Title: Trp-Arg

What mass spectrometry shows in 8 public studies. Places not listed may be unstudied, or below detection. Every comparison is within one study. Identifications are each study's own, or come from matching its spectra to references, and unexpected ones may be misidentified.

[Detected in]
- seed (Chenopodium formosanum) [1 study]
- seed (Chenopodium quinoa) [1 study]
- cultured cells (Escherichia coli) [1 study]
- feces (Mus musculus) [1 study]
- NIH-3T3 cells (Mus musculus) [1 study]
- root (Nicotiana tabacum) [1 study]
- feces (Rhinolophus ferrumequinum) [1 study]
- midgut (Sesamia inferens) [1 study]

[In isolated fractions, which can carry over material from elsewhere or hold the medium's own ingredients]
- cell suspension culture, soluble fraction (Arabidopsis thaliana) [1 study]